# Metabolites of the bumblebee (Bombus terrestris) worker hindgut, positive-mode LC-MS

Adult Bombus terrestris workers were kept for nine days on pollen and plain sucrose solution. Their hindguts, including contents and the resident microbial community, were then dissected. Pools of 11–14 hindguts from one colony were extracted and analysed by untargeted reverse-phase LC-MS/MS in positive ion mode.

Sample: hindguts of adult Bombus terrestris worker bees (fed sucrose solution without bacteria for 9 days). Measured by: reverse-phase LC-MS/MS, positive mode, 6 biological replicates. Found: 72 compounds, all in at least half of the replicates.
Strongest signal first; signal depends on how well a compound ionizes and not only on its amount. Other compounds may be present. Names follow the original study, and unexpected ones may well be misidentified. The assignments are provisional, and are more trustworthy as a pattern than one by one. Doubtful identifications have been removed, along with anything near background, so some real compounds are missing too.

{"Rank": 1, "Metabolite": "Proline"}
{"Rank": 2, "Metabolite": "Kynurenine"}
{"Rank": 3, "Metabolite": "Methionine"}
{"Rank": 4, "Metabolite": "Valine"}
{"Rank": 5, "Metabolite": "Choline"}
{"Rank": 6, "Metabolite": "Adenosine"}
{"Rank": 7, "Metabolite": "Glutamic acid"}
{"Rank": 8, "Metabolite": "Lysine"}
{"Rank": 9, "Metabolite": "Nicotinic acid"}
{"Rank": 10, "Metabolite": "Arginine"}
{"Rank": 11, "Metabolite": "Alanine"}
{"Rank": 12, "Metabolite": "Threonine"}
{"Rank": 13, "Metabolite": "Leu-Pro"}
{"Rank": 14, "Metabolite": "Acetylcholine"}
{"Rank": 15, "Metabolite": "2-Oxoglutaric acid"}
{"Rank": 16, "Metabolite": "Riboflavin"}
{"Rank": 17, "Metabolite": "Phosphocholine"}
{"Rank": 18, "Metabolite": "Pantothenic acid"}
{"Rank": 19, "Metabolite": "N-Acetyldopamine"}
{"Rank": 20, "Metabolite": "Spermidine"}
{"Rank": 21, "Metabolite": "Xanthine"}
{"Rank": 22, "Metabolite": "1-Methyladenosine"}
{"Rank": 23, "Metabolite": "Histamine"}
{"Rank": 24, "Metabolite": "Val-Pro"}
{"Rank": 25, "Metabolite": "DOPA"}
{"Rank": 26, "Metabolite": "Gly-Leu"}
{"Rank": 27, "Metabolite": "NAD+"}
{"Rank": 28, "Metabolite": "Maltose"}
{"Rank": 29, "Metabolite": "Inosine"}
{"Rank": 30, "Metabolite": "Ala-Pro"}
{"Rank": 31, "Metabolite": "5'-Methylthioadenosine"}
{"Rank": 32, "Metabolite": "Gly-Val"}
{"Rank": 33, "Metabolite": "Pyridoxal"}
{"Rank": 34, "Metabolite": "Mannitol"}
{"Rank": 35, "Metabolite": "Gly-Pro"}
{"Rank": 36, "Metabolite": "Malic acid"}
{"Rank": 37, "Metabolite": "Glucose 1-phosphate"}
{"Rank": 38, "Metabolite": "Gly-Tyr"}
{"Rank": 39, "Metabolite": "CAR 18:1"}
{"Rank": 40, "Metabolite": "IMP"}
{"Rank": 41, "Metabolite": "Thymine"}
{"Rank": 42, "Metabolite": "Glutathione disulfide"}
{"Rank": 43, "Metabolite": "Xanthurenic acid"}
{"Rank": 44, "Metabolite": "gamma-Glu-Cys"}
{"Rank": 45, "Metabolite": "Ala-Ile"}
{"Rank": 46, "Metabolite": "Cadaverine"}
{"Rank": 47, "Metabolite": "Ala-Leu"}
{"Rank": 48, "Metabolite": "Lactic acid"}
{"Rank": 49, "Metabolite": "3-Hydroxybutyric acid"}
{"Rank": 50, "Metabolite": "MG 18:1"}
{"Rank": 51, "Metabolite": "Cyclo(Pro-Tyr)"}
{"Rank": 52, "Metabolite": "Ala-Val"}
{"Rank": 53, "Metabolite": "CAR 18:2"}
{"Rank": 54, "Metabolite": "Phosphoethanolamine"}
{"Rank": 55, "Metabolite": "CAR 2:0"}
{"Rank": 56, "Metabolite": "Octopamine"}
{"Rank": 57, "Metabolite": "Glucosamine"}
{"Rank": 58, "Metabolite": "Val-Phe"}
{"Rank": 59, "Metabolite": "CDP-choline"}
{"Rank": 60, "Metabolite": "CAR 16:0"}
{"Rank": 61, "Metabolite": "S-Adenosylmethionine"}
{"Rank": 62, "Metabolite": "5-Methyluridine"}
{"Rank": 63, "Metabolite": "LPA 18:0"}
{"Rank": 64, "Metabolite": "Ala-Tyr"}
{"Rank": 65, "Metabolite": "CAR 16:1"}
{"Rank": 66, "Metabolite": "Fructose 6-phosphate"}
{"Rank": 67, "Metabolite": "Phosphoenolpyruvic acid"}
{"Rank": 68, "Metabolite": "Tryptophan"}
{"Rank": 69, "Metabolite": "Deoxyadenosine"}
{"Rank": 70, "Metabolite": "Thymidine"}
{"Rank": 71, "Metabolite": "Pyruvic acid"}
{"Rank": 72, "Metabolite": "Indolelactic acid"}

Proline leads, and kynurenine ranks unusually high. The insect hindgut also receives the output of the Malpighian tubules, so the samples are not only gut tissue. Many dipeptides and the cyclic dipeptide cyclo(Pro-Tyr) are detected, consistent with digestion of pollen protein and microbial activity.